## Daidzein 4'-sulfate

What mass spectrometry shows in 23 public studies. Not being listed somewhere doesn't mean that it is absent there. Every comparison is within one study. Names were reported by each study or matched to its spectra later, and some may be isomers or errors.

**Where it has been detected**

blood serum (Mus musculus) | 8 studies
feces (Mus musculus) | 6 studies
cecal contents (Mus musculus) | 2 studies
blood plasma (Mus musculus) | 2 studies
colon contents (Mus musculus) | 1 study
intestine (Mus musculus) | 1 study
intestinal contents (Mus musculus) | 1 study
intestinal contents (Mus musculus with Escherichia coli) | 1 study
kidney (Mus musculus) | 1 study
colon (Rattus norvegicus) | 1 study

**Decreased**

serum of male C57BL/6 mice | intratracheal LPS (8 h) vs saline | 83-fold (n=5)